Metabolites detected in mammary gland tissue of lactating and non-lactating Holstein dairy cows (Bos taurus) by GC-TOF MS

Mammary gland tissue was taken immediately after slaughter from Holstein cows, some in mid-lactation and some not lactating. It was extracted with methanol and chloroform and analysed by gas chromatography with time-of-flight mass spectrometry after derivatization. During lactation the mammary gland synthesizes lactose, milk fat and milk proteins from precursors supplied by the blood.

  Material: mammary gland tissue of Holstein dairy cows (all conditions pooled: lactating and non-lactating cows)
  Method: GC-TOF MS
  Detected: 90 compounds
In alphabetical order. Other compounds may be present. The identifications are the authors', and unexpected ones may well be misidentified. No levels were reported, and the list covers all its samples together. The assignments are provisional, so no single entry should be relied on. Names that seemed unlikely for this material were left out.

  1,5-Anhydroglucitol
  2-Aminoadipic acid
  2-Hydroxybutyric acid
  2-Oxoglutaric acid
  3-Aminoisobutyric acid
  3-Hydroxybutyric acid
  3-Methyl-2-oxobutanoic acid
  5'-Methylthioadenosine
  6-Phosphogluconic acid
  Aconitic acid
  Adenosine
  Alanine
  AMP
  Arachidic acid
  Arachidonic acid
  Aspartic acid
  beta-Alanine
  Cholesterol
  Citric acid
  Citrulline
  Cysteine
  Cystine
  Ethanolamine
  Fructose
  Fructose 6-phosphate
  Fumaric acid
  Glucose
  Glucose 1-phosphate
  Glucose 6-phosphate
  Glutamic acid
  Glutamine
  Gly-Pro
  Glyceric acid
  Glycerol 1-phosphate
  Glycerol 2-phosphate
  Glycine
  Guanidoacetic acid
  Guanine
  Guanosine
  Heptadecanoic acid
  Hypoxanthine
  Inosine
  Isocitric acid
  Isoleucine
  Ketoleucine
  Lactic acid
  Lauric acid
  Leucine
  Linoleic acid
  Lysine
  Malic acid
  Methionine
  MG 16:0
  Monostearin
  myo-Inositol
  Myristic acid
  Nicotinamide
  Oleic acid
  Ornithine
  Orotic acid
  Palmitic acid
  Pantothenic acid
  Phenylalanine
  Phosphate
  Phosphoethanolamine
  Phosphoserine
  Proline
  Putrescine
  Pyroglutamic acid
  Pyrophosphate
  Pyruvic acid
  Ribose
  Ribose 5-phosphate
  Sarcosine
  Serine
  Spermidine
  Sphingosine
  Stearic acid
  Succinic acid
  Taurine
  Threonic acid
  Threonine
  Thymine
  Tryptophan
  Tyrosine
  Uracil
  Uric acid
  Uridine
  Valine
  Xanthine

The names cover central carbon metabolism: citric acid cycle intermediates from citrate, aconitate and isocitrate through 2-oxoglutarate, succinate, fumarate and malate, along with glycolytic and pentose phosphate sugar phosphates. Saturated and unsaturated fatty acids, cholesterol and monoacylglycerols are also present, as are nucleosides, purine bases and orotic acid, a pyrimidine precursor. The list combines lactating and non-lactating animals and gives no amounts, and the tissue also holds blood and fat.